**Dihydrophaseic acid**

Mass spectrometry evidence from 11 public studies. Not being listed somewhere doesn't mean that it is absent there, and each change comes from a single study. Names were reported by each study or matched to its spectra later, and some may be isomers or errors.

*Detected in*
root (Arabidopsis thaliana); 1 study
leaf (Bougainvillea spectabilis); 1 study
mesophyll cells (Brassica napus); 1 study
leaf (Camellia sinensis); 1 study
pistil (Clematis); 1 study
floral nectar (Eriobotrya japonica); 1 study
honey (Eriobotrya japonica); 1 study
leaf (Ginkgo biloba); 1 study
leaf (Kandelia obovata); 1 study
root (Nicotiana tabacum); 1 study
leaf (Triticum aestivum); 1 study

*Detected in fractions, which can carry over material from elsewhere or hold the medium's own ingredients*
root, root exudates (Musa acuminata); 1 study

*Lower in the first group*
loquat honey vs loquat nectar, in mature loquat (Eriobotrya japonica) honey made by honey bees vs floral nectar of loquat (Eriobotrya japonica): 6.1x (n=3)
rsl2 rsl4 double mutant vs wild type Col-0, in roots of soil-grown Arabidopsis thaliana plants: 1.9x (n=3)